## Small molecules in the hydroponic solution of alfalfa (Medicago sativa) roots, positive ion mode

Alfalfa plants raised from seedlings for about 20 days were transferred to hydroponic culture. Some of them received a simulated petroleum pollutant made of equal parts dodecane, cetane and tetracosane at 1%. The root-bathing solution was concentrated and analysed by untargeted liquid chromatography–mass spectrometry to catalogue compounds released by the roots. The treatment of individual samples is not given, so all are combined here.

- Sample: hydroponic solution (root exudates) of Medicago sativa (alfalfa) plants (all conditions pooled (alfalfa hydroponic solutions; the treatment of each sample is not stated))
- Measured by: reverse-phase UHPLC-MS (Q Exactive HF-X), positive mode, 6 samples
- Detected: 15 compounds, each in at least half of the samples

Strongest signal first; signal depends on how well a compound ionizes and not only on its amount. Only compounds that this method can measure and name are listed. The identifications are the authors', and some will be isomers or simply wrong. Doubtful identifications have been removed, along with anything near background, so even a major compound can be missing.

Valine; Pyroglutamic acid; Proline; Nicotinamide; Sucrose; Choline; Uracil; Histidine; Guanine; Pantothenic acid.
Threonine; Adenine; Abscisic acid; Hypoxanthine; Ornithine.

Amino acids such as valine and proline sit near the top, with histidine and threonine further down, alongside nucleobases (uracil, guanine, adenine, hypoxanthine) and sucrose, a typical mix for root exudates. Pantothenic acid, one of the compounds the study went on to add to oil-contaminated soil, was detected. Pyroglutamic acid can form from glutamine or glutamate during analysis, so its level may partly reflect those amino acids, and the pooled samples may mix hydrocarbon-exposed and unexposed plants.